PI 18:0_20:5

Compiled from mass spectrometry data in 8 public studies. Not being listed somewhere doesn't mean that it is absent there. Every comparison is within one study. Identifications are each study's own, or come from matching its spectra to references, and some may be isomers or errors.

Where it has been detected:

coelomic fluid (Azumapecten farreri): 1 study
wing (Bombyx mori): 1 study
kidney marrow (Danio rerio): 1 study
breast cancer cell lines (Homo sapiens): 1 study
blood serum (Mus musculus): 1 study
eye (Mus musculus): 1 study
blubber (Tursiops truncatus): 1 study

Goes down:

TOFA plus erastin vs erastin alone (8 h), in SV40 large T-immortalized mouse embryonic fibroblasts: 1.5× (n=3)